== Hydroxyindoleacetic acid ==

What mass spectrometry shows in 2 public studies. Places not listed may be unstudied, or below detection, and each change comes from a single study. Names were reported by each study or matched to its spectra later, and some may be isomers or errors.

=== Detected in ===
HepG2 cells (Homo sapiens) | 1 study
hippocampus (Mus musculus) | 1 study

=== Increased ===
mevastatin (2 h) vs DMSO vehicle, in human Hep-G2 hepatoblastoma cells: 1.6-fold (n=4)
antimycin A (2 h) vs DMSO vehicle, in human Hep-G2 hepatoblastoma cells: 3.1-fold (n=4)